Title: Effect of light level on amino acids and urea-cycle intermediates in B12-replete Navicula pelliculosa

Navicula (Fistulifera) pelliculosa CCMP 543 diatoms were grown with ample cobalamin (vitamin B12) under saturating or low light and filtered in exponential phase. Amino acids and related metabolites were measured by positive-mode HILIC mass spectrometry. Diatoms possess a complete urea cycle, which links arginine, ornithine and citrulline to nitrogen metabolism.

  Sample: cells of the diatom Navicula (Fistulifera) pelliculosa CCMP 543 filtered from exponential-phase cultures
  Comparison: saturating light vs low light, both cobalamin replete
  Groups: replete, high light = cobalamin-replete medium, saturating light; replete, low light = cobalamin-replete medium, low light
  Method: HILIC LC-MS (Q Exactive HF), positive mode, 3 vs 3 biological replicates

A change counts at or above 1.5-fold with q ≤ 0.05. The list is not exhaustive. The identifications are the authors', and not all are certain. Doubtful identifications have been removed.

Of 14 compounds tested, 1 was higher and 4 lower in “replete, high light” than in “replete, low light”.

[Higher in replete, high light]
Arginine: 4.1x.

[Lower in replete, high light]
Citrulline: 2x; Asparagine: 1.7x; Ornithine: 1.7x; Histidine: 1.6x.

Arginine rises strongly under saturating light. In contrast, the urea-cycle intermediates citrulline and ornithine, as well as asparagine and histidine, are lower.